# Metabolite differences between Klebsiella pneumoniae clinical isolates KPC2 and AJ218 in RPMI 1640

Two clinical isolates of Klebsiella pneumoniae were each grown overnight in LB and then transferred to RPMI 1640 medium. AJ218 is a capsular type K54 strain from urine; KPC2 is the second isolate. Polar metabolites were measured by HILIC LC-MS in negative ion mode after quenching and washing. The comparison reflects genetic differences between the isolates as well as their separate cultures.

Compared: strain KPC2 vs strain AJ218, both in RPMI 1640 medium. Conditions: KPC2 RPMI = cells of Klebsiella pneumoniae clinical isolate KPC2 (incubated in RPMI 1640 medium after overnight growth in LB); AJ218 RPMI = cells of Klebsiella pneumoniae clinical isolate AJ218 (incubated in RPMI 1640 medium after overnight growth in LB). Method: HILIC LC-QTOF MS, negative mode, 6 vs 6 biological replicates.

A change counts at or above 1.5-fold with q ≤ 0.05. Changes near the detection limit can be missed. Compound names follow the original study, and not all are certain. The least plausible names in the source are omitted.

Of 100 compounds tested, 16 were higher and 14 lower in “KPC2 RPMI” than in “AJ218 RPMI”.

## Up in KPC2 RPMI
Gluconic acid: 23-fold, 6/6 agree, q=1e-05; Glucose 6-phosphate: 19-fold, 6/6 agree, q=9e-05; Ribose: 12-fold, 6/6 agree, q=0.0001; Asparagine: 3.9-fold, 6/6 agree, q=0.02; 2-Oxoglutaric acid: 3.5-fold, 6/6 agree, q=0.006; Glucose 1-phosphate: 3.4-fold, 6/6 agree, q=7e-05; Erythrose 4-phosphate: 2.8-fold, 6/6 agree, q=0.0008; N-Acetylornithine: 2.5-fold, 6/6 agree, q=0.006; IMP: 2.5-fold, 6/6 agree, q=0.001; 2-Isopropylmalic acid: 2.5-fold, 6/6 agree, q=0.0008; dCMP: 2.4-fold, 6/6 agree, q=0.01; N-Acetylglutamic acid: 2.2-fold, 6/6 agree, q=0.006; Alanine: 1.8-fold, 6/6 agree, q=0.006; Ribose 5-phosphate: 1.8-fold, 6/6 agree, q=0.008; UDP: 1.6-fold, 6/6 agree, q=0.02; Adenine: 1.5-fold, 6/6 agree, q=0.02.

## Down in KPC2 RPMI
meso-2,6-Diaminopimelic acid: 11-fold, 6/6 agree, q=0.0001; FMN: 5.6-fold, 6/6 agree, q=0.0003; FAD: 3.5-fold, 6/6 agree, q=0.001; NADPH: 3.4-fold, 6/6 agree, q=0.001; N-Acetylglucosamine: 3.1-fold, 6/6 agree, q=0.01; Glucosamine 6-phosphate: 3.1-fold, 6/6 agree, q=3e-05; Ornithine: 2.8-fold, 6/6 agree, q=1e-05; Cystine: 2.6-fold, 6/6 agree, q=0.05; Leucine: 2.3-fold, 6/6 agree, q=0.0003; Coenzyme A: 2.2-fold, 6/6 agree, q=0.001; 5'-Methylthioadenosine: 2.2-fold, 5/6 agree, q=0.03; Isoleucine: 1.5-fold, 6/6 agree, q=0.002; beta-Alanine: 1.5-fold, 6/6 agree, q=0.006.

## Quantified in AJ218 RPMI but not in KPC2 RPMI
GDP-mannose: 6/6 replicates.

KPC2 holds much more gluconate, glucose 6-phosphate and ribose. Glucose 1-phosphate, erythrose 4-phosphate and ribose 5-phosphate are also higher, pointing to differences in glucose handling and the pentose phosphate pathway. In contrast, KPC2 has less meso-diaminopimelate and less of the flavin cofactors FMN and FAD, and GDP-mannose, a sugar-nucleotide building block of capsule and other surface polysaccharides, was not detected in it.